# Cecal metabolites across healthy, DSS-colitic and Lactobacillus xujianguonis-treated colitic mice

Female C57BL/6N mice were left untreated or given dextran sulfate sodium (DSS), a sulfated polysaccharide that damages the colonic epithelium and causes colitis. Two of the DSS groups also received one of two strains of the lactic acid bacterium Lactobacillus xujianguonis, HT111-2 or 06-2, tested as candidate probiotics. Cecal contents were profiled with a targeted MRM panel.

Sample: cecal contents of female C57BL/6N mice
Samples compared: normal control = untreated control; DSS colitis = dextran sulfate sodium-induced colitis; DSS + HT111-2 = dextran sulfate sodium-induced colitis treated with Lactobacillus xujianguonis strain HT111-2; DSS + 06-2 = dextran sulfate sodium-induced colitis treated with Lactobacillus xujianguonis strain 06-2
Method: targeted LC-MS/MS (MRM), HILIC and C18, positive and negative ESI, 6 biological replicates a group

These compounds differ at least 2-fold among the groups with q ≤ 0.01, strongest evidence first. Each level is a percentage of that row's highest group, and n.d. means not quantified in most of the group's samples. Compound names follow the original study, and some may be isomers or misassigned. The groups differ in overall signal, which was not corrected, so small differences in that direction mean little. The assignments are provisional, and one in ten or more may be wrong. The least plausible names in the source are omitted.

molecule	normal control	DSS colitis	DSS + HT111-2	DSS + 06-2
Taurodeoxycholic acid	<1	100	<1	10
Tauro-beta-muricholic acid	2	100	<1	2
3-Oxocholic acid	1	100	6	8
7-Dehydrocholic acid	23	100	9	10
Glycochenodeoxycholic acid	33	100	5	5
Cholic acid	14	100	6	13
Hyocholic acid	45	100	14	23
Threonine	10	100	23	37
Isoleucine	12	100	26	39
Hyodeoxycholic acid	100	47	9	24
3-Hydroxybutyric acid	5	48	20	100
3-Methyladipic acid	100	12	31	25
Methylsuccinic acid	32	9	72	100
Gluconic acid	13	100	18	36
CAR 18:0	16	100	11	18
Glucosamine	25	20	100	67
Docosahexaenoic acid	17	100	53	61
Mevalonic acid	23	86	100	47
Ribonic acid	21	100	35	42
Arabinose	72	15	100	56
Galacturonic acid	18	100	24	32
Isolithocholic acid	86	14	100	60
Chenodeoxycholic acid	100	48	21	29
7-Ketolithocholic acid	100	27	38	42
Pantothenic acid	35	24	56	100
Thiamine	93	43	100	96
Galactosamine	40	41	87	100

Most conjugated and primary bile acids, including taurodeoxycholic, tauro-beta-muricholic, glycochenodeoxycholic and cholic acid, peak in the untreated colitic group, while the two strain-treated groups fall back toward or below healthy-control levels. Hyodeoxycholic, chenodeoxycholic and 7-ketolithocholic acids peak in healthy controls instead. Colitic mucosa can bleed and shed cells into the lumen, which may add host material to the colitic samples.